Asp-Pro

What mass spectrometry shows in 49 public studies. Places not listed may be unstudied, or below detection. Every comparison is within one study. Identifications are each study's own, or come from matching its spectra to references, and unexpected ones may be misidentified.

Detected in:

• feces (Homo sapiens); 6 studies
• cecal contents (Mus musculus); 3 studies
• colon contents (Mus musculus); 3 studies
• feces (Mus musculus); 3 studies
• intestinal contents (Mus musculus); 2 studies
• intestinal contents (Acrossocheilus fasciatus); 1 study
• midgut (Bombyx mori); 1 study
• rumen fluid (Bos taurus); 1 study
• feces (Bos taurus); 1 study
• feces (Capra hircus); 1 study
• antler tip mesenchyme (Cervus nippon); 1 study
• seed (Chenopodium album); 1 study
• seed (Chenopodium formosanum); 1 study
• seed (Chenopodium quinoa); 1 study
• cultured cells (Chlorella); 1 study
• cultured cells (Hannaella zeae); 1 study
• breast milk (Homo sapiens); 1 study
• intestinal contents (Micropterus salmoides); 1 study
• colon (Mus musculus); 1 study
• intestine (Mus musculus); 1 study
• intestinal contents (Mus musculus with Escherichia coli); 1 study
• blood plasma (Mus musculus); 1 study
• cultured cells (Nostoc sp.); 1 study
• feces (Ovis aries); 1 study
• hemolymph (Plagiodera versicolora); 1 study
• root (Prunus mume with Prunus persica); 1 study
• root (Prunus mume); 1 study
• feces (Rattus norvegicus); 1 study
• liver (Rattus norvegicus); 1 study
• midgut (Sesamia inferens); 1 study
• cultured cells (Staphylococcus aureus); 1 study
• cane (Vitis vinifera); 1 study

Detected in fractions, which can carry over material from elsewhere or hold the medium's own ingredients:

• cell suspension culture, soluble fraction (Arabidopsis thaliana); 1 study
• cultured cells, culture medium (Bacillus sp. HC-1); 1 study
• culture medium (Enterobacter ludwigii); 1 study
• cultured cells, culture medium (Gordonia sp. HAEJ-1); 1 study
• cultured cells, culture medium (Lacticaseibacillus rhamnosus); 1 study
• cultured cells, culture medium (Leucobacter sp. HA-1 with Bacillus sp. HC-1); 1 study
• cultured cells, culture medium (Leucobacter sp. HA-1 with Gordonia sp. HAEJ-1); 1 study
• cultured cells, culture medium (Myxococcus xanthus); 1 study
• cultured cells, culture medium (Pseudarthrobacter oxydans); 1 study
• cultured cells, culture medium (Rhizopus microsporus); 1 study
• cultured cells, culture medium (Streptomyces sp. HU2014); 1 study

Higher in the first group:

• colon tissue of male C57BL/6 mice; DSS-induced colitis vs healthy control: 2.1x (n=6)
• culture supernatants of vaginal bacteria; co-culture with Lactobacillus crispatus vs Gardnerella vaginalis alone: 2.9x (n=3)
• root graft interface of Prunus mume 'Longyan' grafted plants; Prunus mume rootstock vs Prunus persica rootstock: 2.8x (n=6)

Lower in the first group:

• cecal contents of C57 mice; DSS-induced colitis vs healthy control: 1.5x (n=8)